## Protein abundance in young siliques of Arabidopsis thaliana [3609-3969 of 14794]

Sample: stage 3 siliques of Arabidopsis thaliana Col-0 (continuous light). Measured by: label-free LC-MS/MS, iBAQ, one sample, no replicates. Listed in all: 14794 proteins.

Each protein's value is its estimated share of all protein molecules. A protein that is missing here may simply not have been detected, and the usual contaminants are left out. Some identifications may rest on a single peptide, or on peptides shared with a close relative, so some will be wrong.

Topless-related protein 1 (TPR1): 36 ppm; NADH dehydrogenase [ubiquinone] 1 alpha subcomplex subunit 8-B (At5g18800): 36 ppm; Transmembrane protein (At5g58100): 36 ppm; UDP-glucose 4-epimerase 4 (UGE4): 36 ppm; AT5G42090: 36 ppm; External alternative NAD(P)H-ubiquinone oxidoreductase B2, mitochondrial (NDB2): 36 ppm; Ubiquitin C-terminal hydrolases superfamily protein (At4g22285): 36 ppm; Rhodanese-like domain-containing protein 4A, chloroplastic (STR4A): 36 ppm; Transcription elongation factor SPT4 homolog 2 (At5g63670): 36 ppm; DM2 domain-containing protein (At1g31760): 36 ppm; Small ribosomal subunit protein bS18c (At1g07210): 36 ppm; Peptidyl-prolyl cis-trans isomerase CYP40 (CYP40): 36 ppm; Probable acyl-CoA dehydrogenase IBR3 (IBR3): 36 ppm; Uncharacterized protein (At1g71430): 36 ppm; Protein ECERIFERUM 26 (CER26): 36 ppm; AT-hook motif nuclear-localized protein 4 (AHL4): 36 ppm.
J domain-containing protein (At3g57340): 36 ppm; Glycine--tRNA ligase, chloroplastic/mitochondrial 2 (EDD1): 36 ppm; RNA-binding KH domain-containing protein PEPPER (PEP): 36 ppm; Dihydrolipoyllysine-residue acetyltransferase component 3 of pyruvate dehydrogenase complex, mitochondrial (At1g54220): 36 ppm; Translocase of chloroplast 132, chloroplastic (TOC132): 36 ppm; Peptide methionine sulfoxide reductase A2 (MRSA2): 36 ppm; 5-formyltetrahydrofolate cyclo-ligase, mitochondrial (5FCL): 36 ppm; Ras-related protein RABG3e (RABG3E): 36 ppm; Lysine--tRNA ligase, chloroplastic/mitochondrial (OVA5): 36 ppm; Diacylglycerol kinase 3 (DGK3): 36 ppm; ABC transporter C family member 9 (ABCC9): 36 ppm; Serine/threonine-protein kinase SRK2G (SRK2G): 36 ppm; AT5g05210/K2A11_8 (At5g05210): 36 ppm; Beta-glucosidase 15 (BGLU15): 36 ppm; Protein SEH1 (SEH1): 36 ppm; Defensin-like protein 115 (At5g42232): 36 ppm.
Aquaporin PIP2-3 (PIP2-3): 36 ppm; Putative calcium-transporting ATPase 7, plasma membrane-type (ACA7): 36 ppm; (thale cress) hypothetical protein (At3g15290): 36 ppm; AT5G05520: 36 ppm; Acyl-CoA-binding domain-containing protein 1 (ACBP1): 36 ppm; AT1G60000 protein (At1g60000): 36 ppm; Small ribosomal subunit protein uS9y (RPS16B): 36 ppm; AT3G11990: 36 ppm; Defensin-like protein 196 (ATTI4): 36 ppm; UDP-N-acetylmuramoyl-L-alanyl-D-glutamate--2,6-diaminopimelate ligase MurE homolog, chloroplastic (MURE): 36 ppm; Uncharacterized TPR repeat-containing protein At1g05150 (At1g05150): 36 ppm; Flavonol 3-O-glucosyltransferase (UGT78D2): 36 ppm; GDSL esterase/lipase At1g33811 (At1g33811): 36 ppm; Cytochrome P450 98A3 (CYP98A3): 36 ppm; At5g48335 (At5g48335): 36 ppm; WD repeat-containing protein 55 (WDR55): 36 ppm.
Nucleoside hydrolase 3 (NSH3): 36 ppm; Phytanoyl-CoA dioxygenase (PAHX): 35 ppm; Small ribosomal subunit protein mS86 (rPPR1) (PPR336): 35 ppm; Translation initiation factor eIF2B subunit epsilon (At2g34970): 35 ppm; NAD(P)-binding domain-containing protein (At4g31530): 35 ppm; AT-hook motif nuclear-localized protein 11 (AHL11): 35 ppm; Expressed protein (At2g17972): 35 ppm; 2-oxoisovalerate dehydrogenase subunit alpha 2, mitochondrial (At5g09300): 35 ppm; PMP: 35 ppm; Large ribosomal subunit protein P2v (RPP2E): 35 ppm; (thale cress) hypothetical protein (At1g28680): 35 ppm; (thale cress) hypothetical protein (At3g13845): 35 ppm; Alpha-galactosidase (At3g26380): 35 ppm; Conserved oligomeric Golgi complex subunit 4 (COG4): 35 ppm; Soluble inorganic pyrophosphatase 4 (PPA4): 35 ppm; Ferredoxin-thioredoxin reductase subunit A2, chloroplastic (FTRA2): 35 ppm.
Uncharacterized protein At1g72480 (At1g72480): 35 ppm; Ras-related protein RABA5b (RABA5B): 35 ppm; 2-oxoglutarate (2OG) and Fe(II)-dependent oxygenase superfamily protein (At3g19000): 35 ppm; Pre-mRNA-splicing factor (At3g49601): 35 ppm; Methyl-CpG-binding domain-containing protein 1 (MBD1): 35 ppm; tRNA (guanine-N(7)-)-methyltransferase (At5g24840): 35 ppm; Zinc-binding dehydrogenase family protein (At1g65560): 35 ppm; Protein trichome birefringence-like 41 (TBL41): 35 ppm; KH domain-containing protein At2g38610 (At2g38610): 35 ppm; Flowering time control protein FY (FY): 35 ppm; RRM domain-containing protein (At1g67950): 35 ppm; Nuclear pore complex protein NUP50B (NUP50B): 35 ppm; Cyclin-dependent kinase C-2 (CDKC-2): 35 ppm; Glucuronokinase 1 (GLCAK1): 35 ppm; Conserved oligomeric Golgi complex subunit 7 (COG7): 35 ppm; Serine/threonine-protein phosphatase BSL1 (BSL1): 35 ppm.
Monosaccharide-sensing protein 2 (MSSP2): 35 ppm; Guanine nucleotide-binding protein alpha-1 subunit (GPA1): 35 ppm; Protein CER1-like 1 (At1g02190): 35 ppm; Pectinesterase inhibitor domain-containing protein (At3g17152): 35 ppm; emb2742: 35 ppm; Glycine-rich RNA-binding protein 4, mitochondrial (RBG4): 35 ppm; UDP-glucuronic acid decarboxylase 5 (UXS5): 35 ppm; Plant/protein (At1g65900): 35 ppm; Zinc finger CCCH domain-containing protein 64 (At5g56900): 35 ppm; Xaa-Pro dipeptidase (At4g29490): 35 ppm; (thale cress) hypothetical protein (At3g51010): 35 ppm; Peptidyl-prolyl cis-trans isomerase FKBP20-2, chloroplastic (FKBP20-2): 35 ppm; MRPL11: 35 ppm; AT5G57860: 35 ppm; Rubredoxin-like superfamily protein (At5g51010): 35 ppm; Cysteine sulfinate desulfinase/cysteine desulfurase and related enzymes (At2g43945): 35 ppm.
Protein DEFECTIVE IN EXINE FORMATION 1 (DEX1): 35 ppm; Uridine nucleosidase 1 (URH1): 35 ppm; Uncharacterized protein (At5g42765): 35 ppm; Mitochondrial import receptor subunit TOM6 homolog (TOM6): 35 ppm; Uncharacterized protein At3g13224 (At3g13224): 35 ppm; Peroxisomal OPC-8:0-CoA ligase 1 (4CLL5): 35 ppm; Replication protein A 14 kDa subunit B (RPA3B): 35 ppm; Expansin-A3 (EXPA3): 35 ppm; PsbP C-terminal domain-containing protein (At5g27390): 35 ppm; Protein IWS1 homolog 1 (IWS1): 35 ppm; Eukaryotic translation initiation factor 4B1 (EIF4B1): 35 ppm; Phospholipid:diacylglycerol acyltransferase 1 (PDAT1): 35 ppm; Probable galactinol--sucrose galactosyltransferase 4 (RFS4): 35 ppm; Protein BOLA2 (BOLA2): 35 ppm; CTP synthase (At1g30820): 35 ppm; Sucrose transport protein SUC2 (SUC2): 35 ppm.
POLA2: 35 ppm; Serine acetyltransferase 5 (SAT5): 35 ppm; Gamma-glutamyl peptidase 3 (GGP3): 35 ppm; Cell division protein FtsY homolog, chloroplastic (CPFTSY): 34 ppm; Probable prolyl 4-hydroxylase 7 (P4H7): 34 ppm; CRL1 (At2g33590): 34 ppm; Anthocyanidin 3-O-glucoside 2'''-O-xylosyltransferase (A3G2XYLT): 34 ppm; Probable histone-arginine methyltransferase 1.4 (PRMT14): 34 ppm; Strigolactone esterase D14 (D14): 34 ppm; Asparagine--tRNA ligase, chloroplastic/mitochondrial (SYNO): 34 ppm; Uncharacterized protein (At2g25720): 34 ppm; Nuclear transcription factor Y subunit B-1 (NFYB1): 34 ppm; UDP-galactose transporter 1 (UDP-GALT1): 34 ppm; 7-hydroxymethyl chlorophyll a reductase, chloroplastic (HCAR): 34 ppm; Uncharacterized protein (At1g29830): 34 ppm; Glucan endo-1,3-beta-glucosidase 13 (At5g56590): 34 ppm.
AT5g49210/K21P3_8 (At5g49210): 34 ppm; Phosphatidyl-N-methylethanolamine N-methyltransferase (PLMT): 34 ppm; Histone H2B.8 (At3g53650): 34 ppm; Ycf3-interacting protein 1, chloroplastic (Y3IP1): 34 ppm; Small ribosomal subunit protein uS10m (RPS10): 34 ppm; AT3G15480: 34 ppm; Cytochrome c-2 (CYTC-2): 34 ppm; Aminopeptidase P2 (APP2): 34 ppm; XBCP3: 34 ppm; Protein CURVATURE THYLAKOID 1D, chloroplastic (CURT1D): 34 ppm; COBRA-like protein 7 (COBL7): 34 ppm; Probable xyloglucan endotransglucosylase/hydrolase protein 11 (XTH11): 34 ppm; Pyruvate dehydrogenase E1 component subunit beta-3, chloroplastic (E1-BETA-2): 34 ppm; Uncharacterized protein At1g21065 (At1g21065): 34 ppm; CBS domain-containing protein CBSCBSPB3 (CBSCBSPB3): 34 ppm; Probable inactive receptor kinase At3g08680 (At3g08680): 34 ppm.
DNA-directed RNA polymerase subunit (At3g25940): 34 ppm; Golgi SNAP receptor complex member 1-2 (GOS12): 34 ppm; At1g72690 (At1g72690): 34 ppm; 5'-3' exoribonuclease 3 (XRN3): 34 ppm; Copia-like retroelement pol polyprotein (At4g26210): 34 ppm; AT4G27640 protein (At4g27640): 34 ppm; Aspartate--tRNA ligase, chloroplastic/mitochondrial (At4g33760): 34 ppm; Protein RER1B (RER1B): 34 ppm; Expansin-A15 (EXPA15): 34 ppm; beta-galactosidase (At3g54440): 34 ppm; Nucleolar protein 16 (At1g02870): 34 ppm; Cysteine desulfurase 1, chloroplastic (NFS2): 34 ppm; Uncharacterized protein At1g65985 (At1g65985): 34 ppm; Small ribosomal subunit protein mS23 (At1g26750): 34 ppm; Chaperone protein dnaJ GFA2, mitochondrial (GFA2): 34 ppm; TPR1: 34 ppm.
Polyadenylate-binding protein-interacting protein 11 (CID11): 34 ppm; ABC transporter G family member 7 (ABCG7): 34 ppm; Thioredoxin domain-containing protein PLP3B (PLP3B): 34 ppm; AT3G23700: 34 ppm; Histone deacetylase 5 (HDA5): 34 ppm; Protein RALF-like 34 (RALFL34): 34 ppm; Cellulose synthase-like protein G3 (CSLG3): 34 ppm; Organelle RRM domain-containing protein 2, mitochondrial (ORRM2): 34 ppm; Ribosome biogenesis protein NSA2 homolog (At5g06360): 34 ppm; DEAD-box ATP-dependent RNA helicase 14 (RH14): 34 ppm; ABC transporter B family member 25, mitochondrial (ABCB25): 34 ppm; Aldehyde dehydrogenase 22A1 (ALDH22A1): 34 ppm; Uncharacterized protein (At1g27435): 34 ppm; Protein NCA1 (NCA1): 34 ppm; ATPase 10, plasma membrane-type (AHA10): 34 ppm; Thioredoxin domain-containing protein 9 homolog (At2g18990): 34 ppm.
At1g30130 (At1g30130): 34 ppm; AT1G70200: 34 ppm; EH domain-containing protein 1 (EHD1): 34 ppm; Metalloenzyme domain-containing protein (At3g30841): 34 ppm; Plant UBX domain-containing protein 4 (PUX4): 34 ppm; Alpha/beta hydrolase domain-containing protein WAV2 (WAV2): 34 ppm; Inositol oxygenase 1 (MIOX1): 33 ppm; SOUL-1: 33 ppm; T1N6.14 protein (At1g01730): 33 ppm; FHA domain-containing protein DDL (DDL): 33 ppm; Protein EMSY-LIKE 3 (EML3): 33 ppm; Plant UBX domain-containing protein 10 (PUX10): 33 ppm; acid phosphatase (At3g44620): 33 ppm; NAD(P)-binding Rossmann-fold superfamily protein (At5g15910): 33 ppm; Ribosomal protein L12/ ATP-dependent Clp protease adaptor protein ClpS family protein (At3g06040): 33 ppm; Outer envelope pore protein 21B, chloroplastic (OEP21B): 33 ppm.
CREG-like beta-barrel domain-containing protein (At1g51560): 33 ppm; DUF724 domain-containing protein 1 (DUF1): 33 ppm; Protein NRT1/ PTR FAMILY 8.3 (NPF8.3): 33 ppm; Alpha/beta-Hydrolases superfamily protein (At3g47560): 33 ppm; Transmembrane 9 superfamily member 6 (TMN6): 33 ppm; ESP1: 33 ppm; AT5G02710: 33 ppm; DEAD-box ATP-dependent RNA helicase 52 (RH52): 33 ppm; Probable xyloglucan endotransglucosylase/hydrolase protein 16 (XTH16): 33 ppm; Protein NRT1/ PTR FAMILY 1.2 (NPF1.2): 33 ppm; (thale cress) hypothetical protein (At3g28720): 33 ppm; Protein CDC73 homolog (CDC73): 33 ppm; Cytochrome P450 like protein (At4g37330): 33 ppm; Phosphatidylinositol 3,4,5-trisphosphate 3-phosphatase and protein-tyrosine-phosphatase PTEN2A (PTEN2A): 33 ppm; Early nodulin-like protein 1 (ENODL1): 33 ppm; Protein LHCP TRANSLOCATION DEFECT (LTD): 33 ppm.
Plasmodesmata-located protein 2 (PDLP2): 33 ppm; Putative methyltransferase At1g22800, mitochondrial (At1g22800): 33 ppm; WD-40 repeat-containing protein MSI3 (MSI3): 33 ppm; tRNA (guanine(26)-N(2))-dimethyltransferase 1 (At5g15810): 33 ppm; Tudor/PWWP/MBT superfamily protein (At5g10950): 33 ppm; UDP-glucuronic acid decarboxylase 4 (UXS4): 33 ppm; Plastidial pyruvate kinase 3, chloroplastic (PKP3): 33 ppm; E3 ubiquitin-protein ligase UPL3 (UPL3): 33 ppm; Fasciclin-like arabinogalactan protein 16 (FLA16): 33 ppm; Photosystem I assembly protein Ycf3 (ycf3): 33 ppm; sks12: 33 ppm; Protein TRACHEARY ELEMENT DIFFERENTIATION-RELATED 6 (TED6): 33 ppm; Protein YIP4b (YIP4B): 33 ppm; AT5G11720: 33 ppm; Defensin-like protein 195 (ATTI1): 33 ppm; Kinesin-like protein KIN-UA (KINUA): 33 ppm.
Dehydrogenase/reductase SDR family member FEY (FEY): 33 ppm; AT5G43460: 33 ppm; 12-oxophytodienoate reductase 1 (OPR1): 33 ppm; At1g77550 (At1g77550): 33 ppm; ATP synthase E chain (At5g15320): 33 ppm; Single-stranded DNA-binding protein WHY2, mitochondrial (WHY2): 33 ppm; Carboxyvinyl-carboxyphosphonate phosphorylmutase, chloroplastic (At1g77060): 33 ppm; Peptidyl-prolyl cis-trans isomerase FKBP65 (FKBP65): 33 ppm; Uncharacterized protein (At2g21385): 33 ppm; strictosidine synthase (At1g74010): 33 ppm; Arogenate dehydratase/prephenate dehydratase 6, chloroplastic (ADT6): 33 ppm; Tryptophan--tRNA ligase, chloroplastic/mitochondrial (OVA4): 33 ppm; U4/U6.U5 small nuclear ribonucleoprotein 27kDa protein domain-containing protein (At5g57370): 33 ppm; Cell differentiation protein RCD1 homolog (At3g20800): 33 ppm; Anthranilate phosphoribosyltransferase, chloroplastic (PAT1): 33 ppm; Exosome complex component RRP41-like (RRP41L): 33 ppm.
Protein ACTIVITY OF BC1 COMPLEX KINASE 8, chloroplastic (ABC1K8): 33 ppm; Probable inactive shikimate kinase like 2, chloroplastic (SKL2): 33 ppm; ELF9: 33 ppm; Glucose-6-phosphate 1-dehydrogenase 1, chloroplastic (G6PD1): 33 ppm; U4/U6 small nuclear ribonucleoprotein PRP4-like protein (LIS): 33 ppm; Copia-like retroelement pol polyprotein (At2g19680): 33 ppm; ENHANCED DISEASE RESISTANCE protein (DUF1336) (At5g35180): 33 ppm; LRS1: 33 ppm; Peptidyl-prolyl cis-trans isomerase CYP23 (CYP23): 33 ppm; TBL38: 33 ppm; Protein disulfide-isomerase LQY1, chloroplastic (LQY1): 32 ppm; Golgi apparatus membrane protein-like protein ECHIDNA (ECH): 32 ppm; DUF1279 domain-containing protein (At2g20940): 32 ppm; Large ribosomal subunit protein mL46 (At1g14620): 32 ppm; AT4G16330: 32 ppm; NF-YC11: 32 ppm.
Formin-like protein (DUF1421) (At4g28300): 32 ppm; ADP-ribosylation factor-like protein 8b (ARL8B): 32 ppm; Aldehyde dehydrogenase family 2 member C4 (ALDH2C4): 32 ppm; Cellulose synthase A catalytic subunit 1 [UDP-forming] (CESA1): 32 ppm; Uncharacterized protein At5g46420 (At5g46420): 32 ppm; 1,4-dihydroxy-2-naphthoyl-CoA synthase, peroxisomal (MENB): 32 ppm; Protein IQ-DOMAIN 32 (IQD32): 32 ppm; Small ribosomal subunit protein mS80 (rPPR6) (At3g02650): 32 ppm; ECA1 gametogenesis family protein (DUF784) (At4g08025): 32 ppm; Expansin-like A2 (EXLA2): 32 ppm; Zinc finger CCCH domain-containing protein 63 (ZFWD2): 32 ppm; Asparagine--tRNA ligase, cytoplasmic 3 (SYNC3): 32 ppm; Ribosomal protein L31 (At5g55125): 32 ppm; Uncharacterized protein At4g39820 (At4g39820): 32 ppm; Casein kinase 1-like protein 2 (CKL2): 32 ppm; At5g10460 (At5g10460): 32 ppm.
Pumilio homolog 24 (APUM24): 32 ppm; Exocyst complex component SEC5A (SEC5A): 32 ppm; Inositol 1,3,4-trisphosphate 5/6-kinase 4 (ITPK4): 32 ppm; (thale cress) hypothetical protein (At4g10140): 32 ppm; Protein LURP-one-related 12 (At3g15810): 32 ppm; Protein PHOTOSYSTEM I ASSEMBLY 2, chloroplastic (PSA2): 32 ppm; SNF1-related protein kinase catalytic subunit alpha KIN10 (KIN10): 32 ppm; GPI transamidase component PIG-S-like protein (At3g07180): 32 ppm; Expressed protein (At2g21960): 32 ppm; (thale cress) hypothetical protein (At1g21670): 32 ppm; Vesicle-associated protein 4-2 (PVA42): 32 ppm; DnaJ protein ERDJ2B (ERDJ2B): 32 ppm; AT4g02370 protein (At4g02370): 32 ppm; Polyadenylate-binding protein RBP47B (RBP47B): 32 ppm; AT2G17240: 32 ppm; DExH-box ATP-dependent RNA helicase DExH10 (HEN2): 32 ppm.
Vacuolar protein sorting-associated protein 24 homolog 1 (VPS24-1): 32 ppm; Protein S-acyltransferase 24 (PAT24): 32 ppm; At1g21350 (At1g21350): 32 ppm; AT5G15140: 32 ppm; DEAD-box ATP-dependent RNA helicase 50 (RH50): 32 ppm; (thale cress) hypothetical protein (At2g27260): 32 ppm; Peroxisomal nicotinamide adenine dinucleotide carrier (PXN): 32 ppm; BLOC-1-related complex subunit 5 (At5g66290): 32 ppm; ABC transporter G family member 18 (ABCG18): 32 ppm; AT3G56430: 32 ppm; Nucleotide exchange factor Fes1 domain-containing protein (At3g51980): 32 ppm; Probable carboxylesterase 7 (CXE7): 32 ppm; PHD finger protein-like protein (At4g23860): 32 ppm; Protein TEEBE (TEB): 32 ppm; Pentatricopeptide repeat-containing protein At1g74850, chloroplastic (PTAC2): 32 ppm; Water stress and hypersensitive response domain-containing protein (At3g44380): 32 ppm.
Pescadillo homolog (PES): 32 ppm; Lariat debranching enzyme (DBR1): 32 ppm; Phosphoglycerate mutase family protein (At4g38370): 32 ppm; DEAD-box ATP-dependent RNA helicase 51 (RH51): 32 ppm; UDP-glycosyltransferase 92A1 (UGT92A1): 32 ppm; J domain-containing protein (At5g01390): 32 ppm; Protein MAEA homolog (MAEA): 32 ppm; Acyl-CoA hydrolase 2 (ACH2): 32 ppm; Short-chain dehydrogenase/reductase 2b (SDR2b): 32 ppm; LIM domain-containing protein PLIM2a (PLIM2A): 32 ppm; UDP-glycosyltransferase 90A1 (UGT90A1): 32 ppm; NFACT RNA-binding domain-containing protein (At5g11500): 32 ppm; Defensin-like protein 291 (At2g21465): 32 ppm; Adenylyl cyclase (At4g15640): 32 ppm; Protein CHAPERONE-LIKE PROTEIN OF POR1, chloroplastic (CPP1): 32 ppm; AT3g25550/MWL2_17 (At3g25545): 32 ppm.
[Fructose-bisphosphate aldolase]-lysine N-methyltransferase, chloroplastic (LSMT-L): 32 ppm; (thale cress) hypothetical protein (At3g53980): 32 ppm; Probable transmembrane GTPase FZO-like, chloroplastic (FZL): 32 ppm; Proteasome subunit beta type-7-B (PBB2): 32 ppm; NPL4-like protein 1 (At3g63000): 32 ppm; Probable calcium-binding protein CML35 (CML35): 32 ppm; ATSEH: 32 ppm; Protein SGT1 homolog A (SGT1A): 32 ppm; DEAD-box ATP-dependent RNA helicase 40 (RH40): 31 ppm; Uncharacterized oxidoreductase At1g06690, chloroplastic (At1g06690): 31 ppm; Uncharacterized protein (At1g07470): 31 ppm; exoribonuclease II (At5g48350): 31 ppm; Folylpolyglutamate synthase (FPGS1): 31 ppm; E3 ubiquitin-protein ligase CSU1 (CSU1): 31 ppm; Protein CURVATURE THYLAKOID 1C, chloroplastic (CURT1C): 31 ppm; Cullin-3A (CUL3A): 31 ppm.
Probable pectinesterase/pectinesterase inhibitor 34 (PME34): 31 ppm; 1,4-dihydroxy-2-naphthoyl-CoA thioesterase 1 (DHNAT1): 31 ppm; Fe2OG dioxygenase domain-containing protein (At5g51880): 31 ppm; Ribosomal RNA-processing protein 17 (At1g11240): 31 ppm; Serine/arginine-rich splicing factor RS31 (RS31): 31 ppm; Receptor protein kinase TMK1 (TMK1): 31 ppm; Tyrosine-protein phosphatase RLPH2 (RLPH2): 31 ppm; Mitogen-activated protein kinase kinase 5 (MKK5): 31 ppm; UDP-glycosyltransferase 75D1 (UGT75D1): 31 ppm; NADPH--cytochrome P450 reductase 2 (ATR2): 31 ppm; At2g20330/F11A3.12 (At2g20330): 31 ppm; Purple acid phosphatase 22 (PAP22): 31 ppm; Tubulin alpha-1 chain (TUBA1): 31 ppm; Factor of DNA methylation 1 (FDM1): 31 ppm; S-sulfo-L-cysteine synthase (O-acetyl-L-serine-dependent), chloroplastic (CS26): 31 ppm; Protein REDUCED CHLOROPLAST COVERAGE 3 (REC3): 31 ppm.
ER membrane protein complex subunit-like protein (DUF2012) (At2g25310): 31 ppm; SUB1: 31 ppm; RNA ligase/cyclic nucleotide phosphodiesterase family protein (At5g40190): 31 ppm; SNAP25 homologous protein SNAP33 (SNAP33): 31 ppm; TPR8 (At4g08320): 31 ppm; Methylcrotonoyl-CoA carboxylase subunit alpha, mitochondrial (MCCA): 31 ppm; Probable L-cysteine desulfhydrase, chloroplastic (CpNIFS3): 31 ppm; P300/CBP acetyltransferase-related protein-like protein (At1g16705): 31 ppm; DPP6 N-terminal domain-like protein (At1g21680): 31 ppm.